**Melatonin**

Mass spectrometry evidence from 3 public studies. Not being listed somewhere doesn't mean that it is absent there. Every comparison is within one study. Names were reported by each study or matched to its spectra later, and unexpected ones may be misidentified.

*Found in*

* blood plasma (Homo sapiens) — 1 study
* feces (Mus musculus) — 1 study
* cane (Vitis vinifera) — 1 study